**Wheat ear metabolites 12 h after deoxynivalenol versus water in parent line CM**

Deoxynivalenol is the principal mycotoxin of Fusarium graminearum; it inhibits ribosomal protein synthesis and acts as a virulence factor in Fusarium head blight. Flowering ears of CM, one of the two parent lines used to study the resistance loci Fhb1 and Qfhs.ifa-5A, received 1 mg of toxin or water on ten central spikelets. The treated spikelets with rachis were sampled 12 h later for GC-MS of polar metabolites.

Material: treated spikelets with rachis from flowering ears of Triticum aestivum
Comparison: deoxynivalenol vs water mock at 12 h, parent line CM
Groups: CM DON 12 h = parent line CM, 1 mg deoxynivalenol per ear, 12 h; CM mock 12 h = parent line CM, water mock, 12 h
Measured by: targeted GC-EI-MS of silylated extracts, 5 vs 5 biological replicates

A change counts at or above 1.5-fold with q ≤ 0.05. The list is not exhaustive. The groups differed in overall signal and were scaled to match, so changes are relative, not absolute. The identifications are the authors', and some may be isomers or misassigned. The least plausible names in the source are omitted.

Of 50 compounds compared, 11 were higher and none lower in “CM DON 12 h” than in “CM mock 12 h”.

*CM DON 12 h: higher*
Glutamine — 2.6x, 5/5 agree
Isoleucine — 2.4x, 5/5 agree
Putrescine — 2.4x, 5/5 agree
Ornithine — 2.3x, 3/3 agree
Lysine — 2.1x, 5/5 agree
Valine — 1.8x, 5/5 agree
Tryptophan — 1.7x, 5/5 agree
Methionine — 1.7x, 5/5 agree
Tyrosine — 1.7x, 5/5 agree
Proline — 1.5x, 5/5 agree
Threonine — 1.5x, 5/5 agree

The changes are rises, and most involve amino acids. Glutamine, ornithine and putrescine, which are linked through arginine and polyamine metabolism, are among the largest, alongside isoleucine, lysine, valine, tryptophan, tyrosine and methionine.